== PI 18:1_18:2 ==

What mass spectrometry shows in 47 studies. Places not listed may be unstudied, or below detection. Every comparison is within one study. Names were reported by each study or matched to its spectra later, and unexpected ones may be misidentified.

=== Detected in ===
- blood plasma (Homo sapiens) [5 studies]
- liver (Mus musculus) [5 studies]
- blood serum (Homo sapiens) [3 studies]
- heart (Mus musculus) [3 studies]
- cultured cells (Candida albicans) [2 studies]
- skin (Mus musculus) [2 studies]
- embryo (Anopheles gambiae) [1 study]
- seed (Camellia weiningensis) [1 study]
- liver (Canis lupus familiaris) [1 study]
- lung (Canis lupus familiaris) [1 study]
- lung (Canis lupus familiaris with Toxocara canis) [1 study]
- seed (Coffea arabica) [1 study]
- whole adult (Drosophila melanogaster) [1 study]
- head (Drosophila melanogaster) [1 study]
- whole body (Drosophila melanogaster) [1 study]
- colorectal tumor (Homo sapiens) [1 study]
- NCI-H460 cells (Homo sapiens) [1 study]
- HEC-1-B cells (Homo sapiens) [1 study]
- saliva (Homo sapiens) [1 study]
- gastrocnemius muscle (Mus musculus) [1 study]
- embryonic fibroblasts (Mus musculus) [1 study]
- skin wound (Mus musculus) [1 study]
- spleen B cells (Mus musculus) [1 study]
- inguinal white adipose tissue (Mus musculus) [1 study]
- colon (Mus musculus) [1 study]
- blood serum (Mus musculus) [1 study]
- kidney (Mus musculus) [1 study]
- bone marrow-derived megakaryocytes (Mus musculus) [1 study]
- macrophages (Mus musculus) [1 study]
- skeletal muscle satellite cells (Ovis aries) [1 study]
- blood plasma (Sus scrofa) [1 study]
- backfat (Sus scrofa) [1 study]
- heart (Sus scrofa) [1 study]
- liver (Sus scrofa) [1 study]

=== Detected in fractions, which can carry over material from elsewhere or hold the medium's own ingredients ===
- flight muscle, mitochondria (Drosophila melanogaster) [1 study]
- Huh7 cells, Golgi apparatus (Homo sapiens) [1 study]

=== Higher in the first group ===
- citrate blood plasma from adults | critical vs non-critical COVID-19 | 1.9x (n=18)
- megakaryocytes differentiated in culture with thrombopoietin from bone marrow cells of C57BL/6J mice | day 3 vs day 1 of megakaryocyte differentiation | 2x (n=3)
- embryos laid by blood-fed Anopheles gambiae females | 36-38 h vs 4-6 h after laying, dsGFP control embryos | 4.3x (n=3)
- liver of female mice fed a high-fat, high-fructose, cholesterol-rich diet | hepatocyte PGC-1α4 overexpression vs Alb-Cre control, females on MASLD diet | 3.5x (n=10)
- liver of male mice fed a high-fat, high-fructose, cholesterol-rich diet | hepatocyte PGC-1α4 overexpression vs Alb-Cre control, males on MASLD diet | 2x (n=11)
- biofilm-infected diabetic skin wound tissue of C57BL/6J mice | Rhein hydrogel vs vehicle | 1.5x (n=3)

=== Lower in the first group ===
- cultured skeletal muscle satellite cells isolated from longissimus dorsi of 1-day-old Hu sheep | insulin adipogenic induction vs uninduced | 1.7x (n=6)